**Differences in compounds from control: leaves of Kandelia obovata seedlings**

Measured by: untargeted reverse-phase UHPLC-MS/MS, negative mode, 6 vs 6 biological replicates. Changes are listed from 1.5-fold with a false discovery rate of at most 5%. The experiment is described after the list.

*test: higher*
Glutathione disulfide: 41×; LPE 18:3: 10×; LPE 16:0: 9.1×; LPG 18:1: 8.8×; LPG 16:0: 5.9×; LPE 18:2: 5.4×; S-Adenosylhomocysteine: 2.8×; 9,10,13-TriHOME: 2.8×; Azelaic acid: 2.7×.

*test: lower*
Aspartic acid: 61×; Glutamic acid: 39×; Glutamine: 3.7×; Succinic acid: 3.3×.

The comparison: freezing at -4 °C vs 8 °C, Zhejiang cultivar. Mangrove seedlings of the northern Zhejiang population of Kandelia obovata were cooled stepwise in incubators from 8 °C down to a freezing -4 °C. This comparison sets leaves at the freezing stage against leaves at the starting 8 °C stage. Glutathione disulfide is the oxidized form of glutathione, the main cellular thiol antioxidant.

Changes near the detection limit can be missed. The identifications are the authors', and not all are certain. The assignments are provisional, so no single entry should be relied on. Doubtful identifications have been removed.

Glutathione disulfide shows the largest rise, about 41-fold, and several lysophospholipids (LPE and LPG species) increase 5- to 10-fold. Aspartic and glutamic acid fall about 61- and 39-fold, with smaller drops in glutamine and succinic acid. Identities come from an untargeted database search.